**Metabolites annotated in Staphylococcus aureus grown on Sr-doped BaTiO3 scaffolds, LC-MS**

Staphylococcus aureus was grown on strontium-doped barium titanate (BaTiO3) scaffolds, engineered with a compressed crystal lattice and intended for orthopaedic implants. The material is designed to draw electrons away from the bacterial respiratory chain and, when activated by ultrasound, to generate reactive oxygen species and oxygen. Bacterial cells from an untreated control and from scaffold cultures before and after ultrasound were harvested in exponential phase, snap-frozen and extracted with cold methanol/water for untargeted reversed-phase LC-MS. The names listed are pooled across all of these conditions.

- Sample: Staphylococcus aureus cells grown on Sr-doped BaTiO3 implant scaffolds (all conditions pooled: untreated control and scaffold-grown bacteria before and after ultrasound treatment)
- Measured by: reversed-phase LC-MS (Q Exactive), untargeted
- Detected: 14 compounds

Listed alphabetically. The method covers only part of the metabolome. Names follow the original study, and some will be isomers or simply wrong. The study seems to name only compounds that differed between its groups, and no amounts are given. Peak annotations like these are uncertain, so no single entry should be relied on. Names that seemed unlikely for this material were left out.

- 2-Oxoglutaric acid
- CDP-glycerol
- Fructose 6-phosphate
- Lactic acid
- Lysine
- N-Acetylglucosamine 6-phosphate
- NAD+
- NADH
- NADP+
- Phosphoserine
- Pyruvic acid
- Ribulose 5-phosphate
- Serine
- UDP-galactose

The annotations centre on glycolysis and the TCA cycle, including fructose 6-phosphate, pyruvate, lactate and 2-oxoglutarate, together with the redox cofactors NAD+, NADH and NADP+. CDP-glycerol and N-acetylglucosamine 6-phosphate are precursors of wall teichoic acid and peptidoglycan, and UDP-galactose is a nucleotide sugar; these fit the Gram-positive cell envelope of S. aureus. This is a short list of names from an untargeted survey with no amounts, so it says nothing about relative abundance or about differences between conditions.